**Intracellular metabolites of Candida albicans SC5314 biofilms grown in fetal bovine serum**

Candida albicans was grown for 24 hours as a biofilm on plastic coverslips in 50% fetal bovine serum, a host-like medium. The biofilm cells were washed off by sonication and extracted with chloroform, methanol and water. The extracts were silylated and analysed by gas chromatography coupled to a high-resolution Orbitrap mass spectrometer, matching peaks to authentic standards.

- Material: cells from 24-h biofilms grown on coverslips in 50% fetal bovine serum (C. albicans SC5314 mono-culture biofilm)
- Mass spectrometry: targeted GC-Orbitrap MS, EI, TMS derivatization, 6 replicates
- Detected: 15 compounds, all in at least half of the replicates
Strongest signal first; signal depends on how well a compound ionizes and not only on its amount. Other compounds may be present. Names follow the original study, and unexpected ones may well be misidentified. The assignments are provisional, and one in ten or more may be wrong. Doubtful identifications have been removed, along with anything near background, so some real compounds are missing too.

| rank | compound |
| --- | --- |
| 1 | Glycine |
| 2 | Stearic acid |
| 3 | Palmitic acid |
| 4 | myo-Inositol |
| 5 | Glutamic acid |
| 6 | Sorbitol |
| 7 | Aspartic acid |
| 8 | Lactic acid |
| 9 | Serine |
| 10 | Isoleucine |
| 11 | Succinic acid |
| 12 | Fructose |
| 13 | Xylitol |
| 14 | Homoserine |
| 15 | Inositol 1-phosphate |

Glycine, free stearic and palmitic acids and myo-inositol lead the list, followed by glutamate, sorbitol and aspartate. Because the cells grew in serum, some of the polar compounds may have been carried over from the medium and not made by the fungus. Stearic and palmitic acids are also common background signals in GC-MS.